Hepatic bile acids after high-fat refeeding in mice with different 12-week dietary histories

Male C57BL/6J mice were fed chow, 60% of chow calories (calorie restriction) or a high-fat diet for 12 weeks, and all then ate the high-fat diet for another 4 weeks. This models weight regain after dieting. Liver bile acids were measured by targeted liquid chromatography–tandem mass spectrometry.

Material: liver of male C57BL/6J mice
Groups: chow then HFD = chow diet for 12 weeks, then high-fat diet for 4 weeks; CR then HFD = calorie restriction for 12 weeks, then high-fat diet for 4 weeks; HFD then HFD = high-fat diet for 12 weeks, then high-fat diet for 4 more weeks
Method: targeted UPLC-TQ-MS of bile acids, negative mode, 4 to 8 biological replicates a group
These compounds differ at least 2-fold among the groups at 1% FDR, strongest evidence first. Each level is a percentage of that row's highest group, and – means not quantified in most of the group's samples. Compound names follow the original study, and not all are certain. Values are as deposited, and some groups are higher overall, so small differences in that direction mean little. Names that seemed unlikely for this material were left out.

Taurodeoxycholic acid	chow then HFD = 11, CR then HFD = 100, HFD then HFD = 33
3-Oxocholic acid	chow then HFD = 7, CR then HFD = 22, HFD then HFD = 100
Glycochenodeoxycholic acid	chow then HFD = 100, CR then HFD = 31, HFD then HFD = 10
7-Ketodeoxycholic acid	chow then HFD = 16, CR then HFD = 98, HFD then HFD = 100
Tauro-omega-muricholic acid	chow then HFD = 35, CR then HFD = 100, HFD then HFD = 24
Glycodeoxycholic acid	chow then HFD = 37, CR then HFD = 100, HFD then HFD = 27
Taurolithocholic acid	chow then HFD = 24, CR then HFD = 100, HFD then HFD = 33
Tauroursodeoxycholic acid	chow then HFD = 57, CR then HFD = 100, HFD then HFD = 28
Hyodeoxycholic acid	chow then HFD = 29, CR then HFD = 100, HFD then HFD = 84
Isodeoxycholic acid	chow then HFD = 12, CR then HFD = 29, HFD then HFD = 100
Tauro-alpha-muricholic acid	chow then HFD = 49, CR then HFD = 100, HFD then HFD = 31
Deoxycholic acid	chow then HFD = 30, CR then HFD = 100, HFD then HFD = 90
Tauro-beta-muricholic acid	chow then HFD = 63, CR then HFD = 100, HFD then HFD = 34

Many taurine-conjugated bile acids peak in mice with a history of calorie restriction. These include the taurine conjugates of deoxycholic, lithocholic, ursodeoxycholic and alpha-, beta- and omega-muricholic acid. The summed bile acid signal was also highest in this group, so part of the pattern may reflect a larger hepatic bile acid pool rather than a change in composition.